Histidinol

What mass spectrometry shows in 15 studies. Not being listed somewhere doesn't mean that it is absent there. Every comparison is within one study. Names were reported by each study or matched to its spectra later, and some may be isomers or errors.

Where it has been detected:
feces (Mus musculus) — 2 studies
cultured cells (Saccharomyces cerevisiae) — 2 studies
cultured cells (Schizosaccharomyces pombe) — 2 studies
mycelium (Aspergillus fumigatus) — 1 study
cultured cells (Chaetoceros affinis) — 1 study
mycelium (Cytospora chrysosperma) — 1 study
cultured cells (Escherichia coli) — 1 study
feces (Gallus gallus) — 1 study
cultured cells (Gephyrocapsa oceanica) — 1 study
cultured cells (Streptomyces virginiae) — 1 study
cultured cells (Synechococcus sp.) — 1 study
mycelium (Verticillium dahliae) — 1 study

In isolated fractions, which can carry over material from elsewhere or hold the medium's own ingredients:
seawater, dissolved fraction (microbial community) — 1 study

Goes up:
acetate vs glucose as carbon source [Escherichia coli K-12 cells grown in shake flasks]: 5.9-fold (n=3)
fumarate vs glucose as carbon source [Escherichia coli K-12 cells grown in shake flasks]: 5.9-fold (n=3)
galactose vs glucose as carbon source [Escherichia coli K-12 cells grown in shake flasks]: 1.8-fold (n=3)
glucosamine vs glucose as carbon source [Escherichia coli K-12 cells grown in shake flasks]: 1.6-fold (n=3); this study has 3 more such comparisons

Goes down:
stationary phase (1 d) vs exponential phase, on glucose [Escherichia coli K-12 cells grown in shake flasks]: 12-fold (n=3)
stationary phase (3 d) vs exponential phase, on glucose [Escherichia coli K-12 cells grown in shake flasks]: 12-fold (n=3)
NCM3722 vs BW25113, both on glucose [Escherichia coli K-12 cells grown in shake flasks]: 2.3-fold (n=3)